**Flavonoids detected in leaves of the daylily Hemerocallis citrina**

Leaves were collected in late summer from field-grown Hemerocallis citrina cv. Datonghuanghua, a daylily cultivated for its edible flowers. Tissue pooled from fifteen plants was freeze-dried, ground and extracted with 70% methanol. Flavonoids were profiled by widely targeted UPLC-MS/MS, with identities assigned by matching fragment spectra to a standards library.

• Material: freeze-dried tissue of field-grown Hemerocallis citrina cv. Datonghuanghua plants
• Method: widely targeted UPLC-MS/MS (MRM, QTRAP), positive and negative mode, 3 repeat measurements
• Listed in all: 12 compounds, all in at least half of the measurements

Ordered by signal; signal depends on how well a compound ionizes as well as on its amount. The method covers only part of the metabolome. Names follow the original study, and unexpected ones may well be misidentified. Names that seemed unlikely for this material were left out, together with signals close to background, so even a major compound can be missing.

1. Isorhamnetin
2. Luteolin 7-glucoside
3. Isoquercitrin (tentative)
4. Quercetin
5. Kaempferol
6. Kaempferol 3-O-rutinoside
7. Quercitrin
8. Catechin
9. Isoorientin
10. Apigenin 7-glucoside
11. Luteolin
12. Apigenin

Isorhamnetin and luteolin 7-glucoside lead the leaf list, followed by a quercetin 3-glucoside, quercetin, kaempferol and the kaempferol rutinoside nicotiflorin. Flavonols and flavones of this kind are typical photoprotective and antioxidant compounds of green leaves. Glycoside names from library matching may not separate positional isomers. The three replicates are repeat extractions of one pooled sample, so variation between plants is not captured.